## Metabolites in human microsatellite-stable colorectal tumours (LC-MS, positive mode)

Colorectal cancer tumours taken at surgery were frozen on dry ice, extracted with cold methanol–water and analysed by untargeted reverse-phase LC-MS in positive ion mode. Every tumour was microsatellite stable, the common mismatch-repair-proficient subtype that rarely responds to checkpoint immunotherapy. The survey belonged to a study of palmitate-driven palmitoylation of the immune checkpoint protein B7H3 (CD276) in colorectal cancer.

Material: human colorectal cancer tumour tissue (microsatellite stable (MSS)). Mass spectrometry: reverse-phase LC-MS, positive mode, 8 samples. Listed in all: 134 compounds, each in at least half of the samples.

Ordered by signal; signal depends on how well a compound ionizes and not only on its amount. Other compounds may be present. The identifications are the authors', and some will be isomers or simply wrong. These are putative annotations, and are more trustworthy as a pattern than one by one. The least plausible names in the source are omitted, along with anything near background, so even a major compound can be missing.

* Creatine
* LPE 18:0
* CAR 2:0
* LPE 18:1
* Choline
* CAR 18:0
* CAR 16:0
* LPE 16:0
* Glutamic acid
* LPC 18:2
* Glycerophosphocholine
* Hypoxanthine
* CAR 4:0
* Proline
* Nicotinamide
* Carnitine
* Inosine
* LPC P-16:0
* Adenosine
* LPE 20:4
* LPC O-18:0
* CAR 18:2
* CAR 3:0
* ADP
* Lysine
* Sphingosine
* CAR 14:0
* S-Adenosylhomocysteine
* Xanthine
* CAR 5:0
* Aspartic acid
* Spermidine
* Deoxycarnitine
* CAR 6:0
* N1-Acetylspermidine
* LPC 20:3
* Creatinine
* Threonine
* CDP-choline
* LPE 22:6
* IMP
* Uracil
* LPE 16:1
* Nicotinic acid
* gamma-Glu-Glu
* LPC P-18:1
* Cysteine-glutathione disulfide
* Ergothioneine
* LPC 22:6
* gamma-Glu-Cys
* UMP
* SDMA
* gamma-Glu-Gln
* UDP-N-acetylgalactosamine
* Oleoyl ethanolamide
* Fructose 6-phosphate
* CAR 12:0
* 5'-Methylthioadenosine
* N1,N12-Diacetylspermine
* N-Acetylneuraminic acid
* Uric acid
* Cysteine
* Pro-Ile
* 3-Hydroxyisovalerylcarnitine
* ADP-ribose
* 9,10-DiHOME
* Thymine
* Palmitoylethanolamide
* Dihydrouracil
* Ala-Ile
* Val-Tyr
* Tyr-Gly
* Phe-Gly
* N6,N6,N6-Trimethyllysine
* S-Adenosylmethionine
* PC O-16:0/1:0
* 13-HODE
* Val-Ala
* N-Acetyllysine
* Glu-Ile
* CAR 8:0
* N1-Methyl-4-pyridone-3-carboxamide
* Ser-Leu
* Phe-Pro
* Tyr-Pro
* CAR 10:0
* gamma-Glu-Tyr
* Hypotaurine
* Lys-Tyr
* Ser-Phe
* Ornithine
* Lys-Asn
* Thr-Ile
* N-Acetylcadaverine
* Pro-Ala
* Lys-Leu
* 1-Methyladenosine
* Pro-Thr
* Ala-Leu
* Pro-Val
* Spermine
* Lys-Ser
* Tyr-Glu
* Lys-Gly
* 3-Phosphoglyceric acid
* Guanidoacetic acid
* Cadaverine
* Cytosine
* Kynurenine
* Thr-Lys
* S1P
* N-Acetylornithine
* Leu-Val
* Val-Phe
* 5-Hydroxyindoleacetic acid
* Putrescine
* Lys-Gln
* Indole-3-propionic acid
* Thr-Phe
* Trp-Glu
* Phosphate
* Phe-Gln
* 5-Hydroxylysine
* Pro-Lys
* Tyr-Ala
* Phe-Phe
* Phe-Val
* Phenylacetylglutamine
* Leu-Ile
* CAR 10:1
* Glu-Leu
* PC 2:0_16:0
* Tyr-Phe
* 1-Methylhistidine

Creatine ranks first, and a long series of acylcarnitines from acetylcarnitine to long-chain species sits near the top, alongside choline, glycerophosphocholine and lysophosphatidylethanolamines. Polyamines and their acetylated forms, such as spermidine, N1-acetylspermidine and N1,N12-diacetylspermine, are also detected; the latter are often associated with proliferating tumour tissue.